Mouse colon lipids across healthy, pre-IBD and milk-vesicle-treated pre-IBD mice (negative-ion LC-MS)

Mice were made 'pre-IBD' by chronic high-fat feeding combined with antibiotic exposure, which raises susceptibility to intestinal inflammation. Some of these mice were treated with extracellular vesicles isolated from milk, which have been proposed as a gut-protective therapy. Colon tissue from these two groups and from healthy controls was profiled by untargeted reverse-phase LC-MS lipidomics in negative ion mode.

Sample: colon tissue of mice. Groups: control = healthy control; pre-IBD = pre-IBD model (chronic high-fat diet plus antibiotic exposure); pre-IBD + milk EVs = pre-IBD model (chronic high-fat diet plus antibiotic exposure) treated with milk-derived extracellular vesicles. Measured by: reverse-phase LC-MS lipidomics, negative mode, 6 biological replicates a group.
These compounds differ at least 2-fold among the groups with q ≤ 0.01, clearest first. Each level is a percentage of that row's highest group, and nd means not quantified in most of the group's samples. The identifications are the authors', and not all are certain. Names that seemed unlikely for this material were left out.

| name | control | pre-IBD | pre-IBD + milk EVs |
| --- | --- | --- | --- |
| FA 20:4 | 100 | 42 | 24 |
| PG 16:0_20:4 | 33 | 100 | 92 |
| LPE 18:1 | 35 | 66 | 100 |
| PG 18:1_18:2 | 24 | 100 | 92 |
| PC O-18:0_20:4 | 35 | 100 | 97 |
| LPE 16:0 | 40 | 76 | 100 |
| LPC 18:2 | 38 | 69 | 100 |
| PI 16:0_16:1 | 100 | 25 | 28 |
| LPE 18:2 | 45 | 67 | 100 |
| LPC 20:3 | 43 | 81 | 100 |
| PE P-16:0/18:2 | 100 | 51 | 48 |
| SM 18:1;O2/24:2 | 100 | 52 | 48 |
| PE 16:0_16:1 | 100 | 65 | 48 |
| PS 18:0_22:6 | 100 | 45 | 43 |
| PG 18:0_20:4 | 42 | 97 | 100 |
| FA 22:6 | 100 | 29 | 22 |
| PE O-16:0_18:2 | 100 | 26 | 26 |
| SM 18:1;O2/23:1 | 100 | 42 | 44 |
| LPE 20:0 | 36 | 90 | 100 |
| PS 18:0_22:5 | 100 | 49 | 46 |

Lysophospholipids, including several LPE species and LPC 18:2 and 20:3, peak in the two pre-IBD groups, as do phosphatidylglycerols such as PG 16:0_20:4 and PG 18:1_18:2. Free arachidonic acid and docosahexaenoic acid are highest in healthy colon. For most rows the vesicle-treated mice stay close to untreated pre-IBD mice. The model combines a high-fat diet with antibiotics, so changes in dietary fatty-acid supply are mixed with inflammation-related ones.